**Serum metabolites across fatigue, herbal treatment and control groups in rats, positive-mode LC-MS**

Rats were subjected to a forced-swimming fatigue model and treated orally with either the Panax ginseng–Astragali Radix herb pair, the full Baoyuan Decoction from which the pair comes, or a positive control drug, alongside untreated fatigued and normal control rats. Baoyuan Decoction is a traditional Chinese formula built around ginseng and astragalus root. Serum was profiled by untargeted reversed-phase LC-MS/MS in positive ion mode.

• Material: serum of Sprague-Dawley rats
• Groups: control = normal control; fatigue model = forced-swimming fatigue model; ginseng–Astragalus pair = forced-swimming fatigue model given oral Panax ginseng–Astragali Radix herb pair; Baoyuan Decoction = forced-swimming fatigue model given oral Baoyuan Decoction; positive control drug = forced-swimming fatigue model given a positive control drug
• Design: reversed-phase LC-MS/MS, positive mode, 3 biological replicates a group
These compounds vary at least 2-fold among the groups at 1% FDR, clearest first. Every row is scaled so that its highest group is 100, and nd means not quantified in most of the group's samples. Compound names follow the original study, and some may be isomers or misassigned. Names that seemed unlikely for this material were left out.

metabolite,control,fatigue model,ginseng–Astragalus pair,Baoyuan Decoction,positive control drug
LPC 20:2,100,22,40,42,69
CAR 18:0,23,100,41,41,53
Leu-Val,20,100,35,64,39
Glycocholic acid,23,32,11,12,100
Xanthosine,100,46,21,15,20
LPC 17:0,100,34,65,54,86
Val-Leu,25,100,29,62,37
Leu-Phe,52,92,26,100,59
LPC 15:0,100,39,58,65,89
3-Hydroxyisovalerylcarnitine,43,100,39,44,39
"12,13-DiHOME",73,33,100,61,74
beta-Muricholic acid,27,57,35,26,100
Biotin,34,100,85,77,85
Nicotinamide,34,55,48,35,100
CAR 18:1,37,100,58,40,71
LPC 22:6,100,39,54,62,69
LPC 22:5,100,39,68,63,93
Deoxycholic acid,33,73,48,37,100
Tiglylcarnitine,41,100,57,50,47
LPC 22:4,100,43,55,67,97
N-Lactoylleucine,52,100,36,35,58

Several lysophosphatidylcholines peak in normal controls. Long-chain and branched-chain acylcarnitines and dipeptides of leucine and valine peak in untreated fatigued rats. Glycocholic, beta-muricholic and deoxycholic acids peak in the positive control group, whose drug is not identified in the deposited description.